# His-Thr

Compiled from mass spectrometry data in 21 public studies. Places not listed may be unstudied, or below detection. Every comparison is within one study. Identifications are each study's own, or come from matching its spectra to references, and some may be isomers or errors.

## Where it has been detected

feces (Mus musculus) — 5 studies
intestinal contents (Larimichthys crocea) — 2 studies
cecal contents (Mus musculus) — 2 studies
liver (Mus musculus) — 2 studies
colon contents (Mus musculus) — 2 studies
midgut (Bombyx mori) — 1 study
jejunal contents (Bos taurus) — 1 study
hindgut (Cyprinus carpio) — 1 study
hindgut (Cyprinus carpio with Aeromonas hydrophila) — 1 study
intestinal contents (Cyprinus carpio) — 1 study
jejunal contents (Gallus gallus) — 1 study
colon (Homo sapiens) — 1 study
feces (Homo sapiens) — 1 study
intestinal contents (Mus musculus) — 1 study
intestinal contents (Mus musculus with Escherichia coli) — 1 study

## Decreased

LB broth culture supernatant for Sphingomonas paucimobilis; Sphingomonas paucimobilis-conditioned vs uninoculated LB medium: 1.7-fold (n=3)